## High-fat versus normal diet: metabolite changes in mouse abdominal subcutaneous fat (positive mode)

C57BL/6J mice were fed a high-fat diet for 12 weeks and kept on it with vehicle injections for 7 weeks, and compared with normal-diet mice given vehicle. Abdominal subcutaneous adipose tissue was surveyed by untargeted reverse-phase LC-MS in positive ion mode.

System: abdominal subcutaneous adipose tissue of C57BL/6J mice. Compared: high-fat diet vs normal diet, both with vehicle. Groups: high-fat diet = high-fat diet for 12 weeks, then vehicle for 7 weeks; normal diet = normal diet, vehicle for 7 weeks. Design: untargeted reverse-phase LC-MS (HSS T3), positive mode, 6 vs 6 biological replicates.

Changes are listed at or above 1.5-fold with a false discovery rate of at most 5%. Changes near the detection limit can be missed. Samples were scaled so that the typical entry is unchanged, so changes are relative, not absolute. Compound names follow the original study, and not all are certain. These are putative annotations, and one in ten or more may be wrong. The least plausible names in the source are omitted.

Of 129 compounds tested, 5 were higher and 2 lower in “high-fat diet” than in “normal diet”.

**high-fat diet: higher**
Trimethylamine N-oxide: 6.9×, 6/6 agree, q=0.04; SM 18:1;O2/18:1: 2.3×, 6/6 agree, q=0.007; Glycerophosphocholine: 1.6×, 6/6 agree, q=0.01; Glycine: 1.6×, 6/6 agree, q=0.03; SM 18:1;O2/18:0: 1.6×, 6/6 agree, q=0.02.

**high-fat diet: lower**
PC O-34:2: 3.2×, 6/6 agree, q=0.02; Nicotinamide: 1.9×, 6/6 agree, q=0.03.

Trimethylamine N-oxide shows the largest rise; it is made in the liver from trimethylamine released by gut microbes from dietary choline and carnitine, and reaches fat through the blood. Sphingomyelins and glycerophosphocholine are also higher, while an ether-linked phosphatidylcholine and nicotinamide are lower.